Shoot metabolite levels in Lotus japonicus across gradual and continuous NaCl regimes

Lotus japonicus Gifu plants were grown in soil for 28 days and irrigated with nutrient solution. Some were given no salt. Others were acclimated gradually, with NaCl raised in 4-day steps to 50, 100 or 150 mM from day 8, and the rest were grown on 25, 50 or 75 mM NaCl from germination onwards. Polar extracts of whole shoots were profiled by gas chromatography–mass spectrometry.

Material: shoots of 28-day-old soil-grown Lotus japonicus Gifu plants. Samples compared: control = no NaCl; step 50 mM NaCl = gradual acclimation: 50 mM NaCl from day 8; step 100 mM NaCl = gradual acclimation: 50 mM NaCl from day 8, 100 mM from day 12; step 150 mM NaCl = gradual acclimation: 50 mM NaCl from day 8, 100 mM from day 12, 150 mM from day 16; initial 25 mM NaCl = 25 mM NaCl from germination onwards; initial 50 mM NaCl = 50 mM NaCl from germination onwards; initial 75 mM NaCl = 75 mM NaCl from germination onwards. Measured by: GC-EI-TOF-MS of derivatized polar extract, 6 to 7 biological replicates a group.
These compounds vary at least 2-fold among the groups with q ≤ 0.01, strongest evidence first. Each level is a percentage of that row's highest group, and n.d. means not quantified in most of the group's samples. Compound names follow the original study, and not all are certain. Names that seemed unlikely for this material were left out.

name	control	step 50 mM NaCl	step 100 mM NaCl	step 150 mM NaCl	initial 25 mM NaCl	initial 50 mM NaCl	initial 75 mM NaCl
Malonic acid	100	43	20	28	70	18	1
Proline	4	21	66	100	12	37	66
Malic acid	100	26	18	22	42	26	12
4-O-Methyl-myo-inositol	17	49	77	100	37	54	58
Pipecolic acid	9	51	73	100	34	55	53
Fumaric acid	100	54	47	43	62	42	21
Phosphate	100	36	26	29	60	33	14
4-Hydroxycinnamic acid	100	58	23	17	73	33	13
Maltose	22	26	35	47	20	32	100
Glyceric acid	100	77	81	87	68	77	22
myo-Inositol	53	75	86	100	71	70	37
Glutamic acid	100	74	63	60	90	71	30
Lysine	26	27	29	34	29	28	100
Glutamine	100	56	47	33	93	60	20
Homoserine	30	28	20	24	31	30	100
Succinic acid	100	49	36	48	59	41	49
Serine	11	42	45	61	33	100	39
Citric acid	100	49	35	36	67	44	42
Fructose	92	47	53	58	53	36	100
Leucine	35	38	39	47	44	33	100
Asparagine	84	65	76	56	98	100	25
Spermidine	83	70	74	40	100	96	47
Glucose	73	47	54	55	51	44	100
Glycine	38	49	71	100	47	67	58

Proline, pipecolic acid and 4-O-methyl-myo-inositol, a legume compatible solute, peak under the strongest gradual treatment. Malic, fumaric, citric, succinic and malonic acids and phosphate are highest without salt. Lysine, leucine, homoserine and maltose peak in plants grown on 75 mM NaCl from germination, which may partly reflect altered development under lifelong stress.